## Polar metabolites and lysolipids in heparin plasma of seropositive, parasite-negative people from an Angolan trypanosomiasis focus (negative ion mode)

Heparinized venous blood was collected in the field from people living in a sleeping sickness endemic area who were serologically positive but had no detectable trypanosomes, and plasma was stored frozen for several years. Extracts were profiled by untargeted hydrophilic-interaction LC-MS in negative ion mode. Names are putative annotations.

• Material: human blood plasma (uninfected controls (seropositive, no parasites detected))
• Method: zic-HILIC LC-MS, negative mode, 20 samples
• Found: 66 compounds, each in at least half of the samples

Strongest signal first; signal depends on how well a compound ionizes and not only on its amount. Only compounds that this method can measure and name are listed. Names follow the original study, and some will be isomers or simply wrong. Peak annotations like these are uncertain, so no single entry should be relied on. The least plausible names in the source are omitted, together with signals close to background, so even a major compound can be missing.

• Uric acid
• Ketoleucine
• Glutamine
• Taurine
• Pyroglutamic acid
• Glutamic acid
• Phenol sulfate
• Xanthine
• Hypoxanthine
• Fructose
• Threonine
• 3-Methyl-2-oxobutanoic acid
• Pseudouridine
• Acetylglycine
• 3-Hydroxyisobutyric acid
• 2-Hydroxybutyric acid
• Histidine
• LPE 16:0
• Hippuric acid
• Glycochenodeoxycholic acid
• Creatine
• Dehydroepiandrosterone sulfate
• Aspartic acid
• 4-Hydroxyphenyllactic acid
• Phenylacetylglutamine
• Arginine
• LPE 22:6
• N-Acetylaspartic acid
• Cholesterol sulfate
• Acetaminophen glucuronide
• Inosine
• Arachidonic acid
• LPE 18:2
• Serine
• Epiandrosterone sulfate
• N-Acetylalanine
• gamma-Glu-Gln
• Docosahexaenoic acid
• Glycocholic acid
• LPE 18:1
• Asparagine
• Tryptophan
• S1P
• N-Acetylglutamic acid
• Phenylalanine
• Tyrosine
• LPI 20:4
• Glycerophosphoglycerol
• Chenodeoxycholic acid
• 5-Acetylamino-6-amino-3-methyluracil
• gamma-Glu-Ile
• Cystine
• N-Acetylglutamine
• Orotic acid
• Formiminoglutamic acid
• Kynurenic acid
• Indolelactic acid
• 7-Methylxanthine
• Uracil
• Ascorbic acid
• N-Acetylcitrulline
• Carbamoylaspartic acid
• gamma-Glu-Ala
• Dimethylglycine
• Androsterone glucuronide
• Hexanoylglycine

Uric acid gives the strongest signal, with glutamine, keto acids from branched-chain amino acid breakdown, bile acid conjugates, steroid sulfates such as DHEA sulfate, and lysophosphatidylethanolamines. Acetaminophen glucuronide and caffeine metabolites (7-methylxanthine, 5-acetylamino-6-amino-3-methyluracil) reflect medicine use and diet. Phenol sulfate, hippuric acid and phenylacetylglutamine derive largely from gut microbial metabolism.